Title: Polar metabolites of the anterior insular cortex of the crab-eating macaque

Tissue from the anterior insular cortex was dissected from adult crab-eating macaques (Macaca fascicularis) and extracted with cold methanol–water. Phenylhydrazine was included to derivatize alpha-keto acids. The extracts were surveyed by untargeted liquid chromatography–mass spectrometry using both hydrophilic-interaction and reverse-phase columns. The anterior insula integrates bodily and external signals and contains von Economo neurons, a projection neuron type found mainly in large-brained mammals.

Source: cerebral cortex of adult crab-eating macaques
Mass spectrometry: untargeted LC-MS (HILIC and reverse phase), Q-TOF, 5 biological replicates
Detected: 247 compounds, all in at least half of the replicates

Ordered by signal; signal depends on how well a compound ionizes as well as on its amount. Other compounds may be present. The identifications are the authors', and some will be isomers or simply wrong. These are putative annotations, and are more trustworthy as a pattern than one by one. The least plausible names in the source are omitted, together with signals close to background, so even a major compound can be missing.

myo-Inositol
N-Acetylaspartic acid
Glutathione
Ascorbic acid
Lactic acid
Sorbitol
Palmitic acid
Arginine
Fructose 6-phosphate
Docosahexaenoic acid
ADP
GDP
Glutamic acid
Stearic acid
Glucose 6-phosphate
GABA
Glutathione disulfide
Inosine
N-Acetylglutamic acid
Phenylalanine
Pyruvic acid
Glycerophosphoethanolamine
GDP-mannose
Citric acid
LPC 16:0
Glycerol 3-phosphate
Tyrosine
Cysteine-glutathione disulfide
Uracil
Palmitoleic acid
Arachidonic acid
Phosphoethanolamine
ADP-ribose
Linoleic acid
Glycine
Fructose 1,6-bisphosphate
Threonine
Glycerophosphoinositol
Carnitine
Ribose 5-phosphate
IMP
Mannose 6-phosphate
CAR 2:0
GMP
11-Eicosenoic acid
ATP
Adenylosuccinic acid
GTP
Oleic acid
LPE 22:6
Leucine
Creatinine
Phosphocholine
Hexose phosphate
GDP-fucose
Guanine
Proline
Betaine
CAR 4:0
Pseudouridine
LPE 22:4
LPC 20:4
LPE 20:4
Glucosamine 6-phosphate
5-Methylcytidine
LPC 18:2
Tryptophan
Histidine
Myristic acid
2-Oxoglutaric acid
Isoleucine
Pyroglutamic acid
Alanine
Glutamine
UDP-glucose
Glycerophosphocholine
LPC 22:6
N-Acetylhistidine
Adrenic acid
Heptadecanoic acid
Malic acid
Dimethylglycine
3-Phosphoglyceric acid
Lysine
N-Acetylalanine
4-Guanidinobutanoic acid
Sedoheptulose 7-phosphate
CAR 5:0
UMP
FA 20:3
Creatine
3-Hydroxyisovalerylcarnitine
FAD
AMP
Choline
Succinic acid
Valine
LPC 14:0
LPC 16:1
Sarcosine
Pantothenic acid
Dimethylarginine
FA 22:5
dTMP
Methionine
Coenzyme A
Guanosine
N-Acetylserine
Dihydroxyacetone phosphate
CAR 18:1
1-Methylhistidine
LPE P-16:0
Glyceric acid
UDP
Asp-Glu
Uridine
Asn-Phe
Deoxyuridine
CAR 16:0
Nicotinamide
5'-Methylthioadenosine
Hexose
CAR 14:1
LPE 16:0
4-Hydroxyproline
FA 20:2
LPC 18:1
LPC 20:3
Taurine
Xanthosine
Ophthalmic acid
Pipecolic acid
LPC O-16:0
Hypoxanthine
1-Methylnicotinamide
Fumaric acid
CAR 18:0
Thiamine pyrophosphate
S-Adenosylmethionine
Serine
Glutarylcarnitine (tentative)
Xanthine
FMN
NADP+
Ketoleucine
CAR 16:1
1-Methyladenosine
Spermine
N-Acetylarginine
LPE 16:1
Asp-Thr
LPE 18:2
Glucose
CAR 8:0
CAR 4:0;OH
3-Hydroxybutyric acid
N1-Methyl-2-pyridone-5-carboxamide
LPE 18:1
3-Hydroxyisovaleric acid
Acetylcholine
Arachidic acid
Histamine
3-Methylhistamine
Dihomo-gamma-linolenic acid or Eicosatetraenoic acid
Urea
CAR 10:0
CAR 20:4
Allantoin
LPC 22:4
Acetylglycine
Aspartic acid
N-Acetylaspartylglutamic acid
NAD+
1-Methylguanosine
Cytosine
Adenosine
LPS 18:1
Asp-Phe
Ala-Ala
Spermidine
2-Hydroxy-3-methylbutyric acid
Ala-Gln
Putrescine
Uric acid
gamma-Glu-Ala
CAR 6:0
Cystathionine
Guanidoacetic acid
Serotonin
Thymidine
Asn-Leu
Thiamine
Kynurenine
CAR 18:2
N-Acetylglucosamine 6-phosphate
LPC 22:5
Asn-Ile
1-Methylinosine
MG 20:4
CAR 5:1
Ala-Pro
CAR 10:1
Butyrylglycine
Isobutyrylglycine
Riboflavin
Cysteine
N-Acetylasparagine
N1-Acetylspermidine
3-Hydroxyisobutyric acid
3-Methoxytyramine
5-Hydroxyindoleacetic acid
Deoxycarnitine
LPC P-16:0
Glyceraldehyde 3-phosphate
CAR 3:0
2-Hydroxybutyric acid
Homovanillic acid
Citrulline
6-Phosphogluconic acid
LPE 22:5
N-Acetylglutamine
S1P
S-Adenosylhomocysteine
Methionine sulfoxide
Ala-Asp
UDP-N-acetylglucosamine
CAR 14:0
Cytidine
Biliverdin
Adenine
NADH
CAR 14:2
CAR 3:0;DC
CAR 12:0
CDP-ethanolamine
N-Acetylglucosamine
4-Pyridoxic acid
Deoxyinosine
Asparagine
Glu-Ala
N6,N6,N6-Trimethyllysine
Glutarylcarnitine
Ornithine
Hypotaurine
2-Oxobutanoic acid
N-Acetylputrescine
Cystine

The strongest signals come from myo-inositol and N-acetylaspartic acid, an osmolyte and a neuronal metabolite that are both characteristic of brain tissue. Glutathione and ascorbic acid, the brain's main small-molecule antioxidants, follow, along with the neurotransmitters glutamate and GABA.